== Tetradecanedioic acid ==

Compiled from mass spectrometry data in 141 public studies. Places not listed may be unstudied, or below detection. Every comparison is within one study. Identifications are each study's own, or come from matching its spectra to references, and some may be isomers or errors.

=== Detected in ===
blood serum (Homo sapiens)	29 studies
blood plasma (Homo sapiens)	25 studies
blood serum (Mus musculus)	17 studies
feces (Homo sapiens)	13 studies
feces (Mus musculus)	9 studies
blood plasma (Mus musculus)	6 studies
cecal contents (Mus musculus)	5 studies
liver (Mus musculus)	5 studies
blood serum (Rattus norvegicus)	4 studies
colon contents (Mus musculus)	2 studies
feces (Rattus norvegicus)	2 studies
blood serum (Sus scrofa)	2 studies
blood plasma (Sus scrofa)	2 studies
blood serum (Bos taurus)	1 study
blood serum (Canis lupus familiaris)	1 study
head (Drosophila melanogaster)	1 study
whole body (Drosophila melanogaster)	1 study
blood serum (Felis catus)	1 study
feces (Felis catus)	1 study
cecal contents (Gallus gallus)	1 study
blood plasma (Gallus gallus)	1 study
saliva (Homo sapiens)	1 study
colostrum (Homo sapiens)	1 study
colon (Homo sapiens)	1 study
thrombus (Homo sapiens)	1 study
patient-derived xenograft tumor (Homo sapiens with Mus musculus)	1 study
breast tumor (Homo sapiens)	1 study
uterine fluid (Homo sapiens)	1 study
urine (Homo sapiens)	1 study
colon (Macaca fascicularis)	1 study
feces (Manis javanica with Manis pentadactyla)	1 study
colon (Mus musculus)	1 study
lung (Mus musculus)	1 study
epididymal white adipose tissue (Mus musculus)	1 study
visceral white adipose tissue (Mus musculus)	1 study
placenta (Mus musculus)	1 study
fetal serum (Mus musculus)	1 study
blood serum (Ovis aries)	1 study
feces (Panthera tigris altaica)	1 study
cecal content (Rattus norvegicus)	1 study
intestinal contents (Rattus norvegicus)	1 study
heart (Sus scrofa)	1 study

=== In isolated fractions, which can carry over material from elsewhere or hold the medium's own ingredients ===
duodenum, mucus (Camelus bactrianus)	1 study
jejunum, mucus (Camelus bactrianus)	1 study
ileum, mucus (Camelus bactrianus)	1 study
urine, extracellular vesicles (Homo sapiens)	1 study

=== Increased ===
transplant recipients without GvHD (day 90) vs healthy sibling donors, in EDTA blood plasma of adults: 4.7x (n=31)
transplant recipients at acute GvHD onset vs healthy sibling donors, in EDTA blood plasma of adults: 14x (n=12)
experimental NEC vs healthy control, in blood serum of 13-day-old neonatal mice: 1.8x (n=4)
high-fat diet vs standard diet, wild type, in blood serum of adult male C57BL/6J mice: 3.9x (n=4)
high-fat diet vs standard diet, NQO1 transgenic, in blood serum of adult male C57BL/6J mice: 3.4x (n=5)
calorie restriction (fasted overnight) vs ad libitum feeding (not fasted), in blood serum of 87-week-old female C57BL/6J mice: 2.6x (n=8)
type 2 diabetes vs healthy, in human blood serum from fasting adults: 1.6x (n=20)
high vs low susceptibility to doxorubicin-induced heart failure, both doxorubicin-treated, in feces of doxorubicin-treated rats: 3.2x (n=7)
cigarette smoke vs filtered air, 3 months, in lung of female ApoE-/- mice: 1.6x (n=9)
high-fat diet vs standard diet, NQO1 transgenic, in visceral white adipose tissue of adult male C57BL/6J mice: 2.1x (n=5)

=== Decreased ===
B. infantis YLGB-1496 low dose vs saline, both with experimental NEC, in blood serum of 13-day-old neonatal mice: 1.7x (n=4)
high-fat diet vs normal chow diet, in serum of Sprague-Dawley rats: 2.5x (n=6)
high humidity (28 days) vs standard humidity, in serum of male Sprague-Dawley rats: 1.6x (n=6)
high-fat diet vs normal chow, both under normal light/dark cycle, in cecal contents of male C57BL/6J mice: 2.5x (n=6)
alimentary small cell lymphoma vs healthy, in feces of pet cats: 2.1x (n=11)
subarachnoid hemorrhage vs sham (24 h), in colon feces of adult male C57BL/6J mice: 10x (n=7)
refed with glucose (1 h) vs fasted, after 7 days of high sugar diet, in bodies (thorax and abdomen) of adult male Drosophila melanogaster (w1118CS): 1.5x (n=5)